== Stem metabolites of Peucedanum praeruptorum at fruiting versus vegetative stage ==

Peucedanum praeruptorum, a medicinal plant of the carrot family, makes coumarins that build up mainly in its roots. Stems of garden-grown plants were compared between the fruiting stage and the vegetative stage using untargeted liquid chromatography–mass spectrometry. Furanocoumarins arise from umbelliferone by way of demethylsuberosin and marmesin. Because the stages were harvested at different times of year, season and development are intertwined.

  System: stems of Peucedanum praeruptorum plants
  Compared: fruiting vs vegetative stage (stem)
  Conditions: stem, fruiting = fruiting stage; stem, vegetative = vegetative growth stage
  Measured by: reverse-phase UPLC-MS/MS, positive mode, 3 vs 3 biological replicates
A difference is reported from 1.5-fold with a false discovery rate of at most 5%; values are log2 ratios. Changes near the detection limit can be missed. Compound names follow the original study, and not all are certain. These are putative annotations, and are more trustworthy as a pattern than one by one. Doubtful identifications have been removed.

Of 38 compounds tested, 4 were higher and 19 lower in “stem, fruiting” than in “stem, vegetative”.

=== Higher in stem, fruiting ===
  Sinapic acid	+4.5, 3/3 agree
  Syringic acid	+2.8, 3/3 agree
  Isoquercitrin	+2.6, 3/3 agree
  Marmesin	+1.2, 3/3 agree

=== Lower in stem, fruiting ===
  Glutathione disulfide	-4.5, 3/3 agree
  Pipecolic acid	-4.2, 3/3 agree
  Inosine	-3.0, 3/3 agree
  Glucose 1-phosphate	-2.8, 3/3 agree
  5'-Methylthioadenosine	-2.6, 3/3 agree
  Adenine	-2.5, 3/3 agree
  2-Aminoadipic acid	-2.3, 3/3 agree
  Adenosine	-2.1, 3/3 agree
  Guanine	-1.8, 3/3 agree
  7-Demethylsuberosin	-1.7, 3/3 agree
  Histidine	-1.6, 3/3 agree
  Isoleucine	-1.6, 3/3 agree
  Deoxyadenosine	-1.4, 3/3 agree
  Methionine	-1.4, 3/3 agree
  alpha-Linolenic acid	-1.4, 3/3 agree
  Arginine	-1.3, 3/3 agree
  FMN	-1.2, 3/3 agree
  Val-Pro	-1.1, 3/3 agree
  Thymidine	-0.9, 3/3 agree

Fruiting stems are lower in glutathione disulfide, pipecolic acid, nucleosides, nucleobases and several amino acids. They are higher in the phenolic acids sinapic and syringic acid and in the flavonol glycoside isoquercitrin.

Within the coumarin pathway, marmesin is higher while its precursor 7-demethylsuberosin is lower in fruiting stems.

The vegetative stem is metabolically distinct from the other tissues sampled, so part of the contrast may reflect tissue type as well as stage.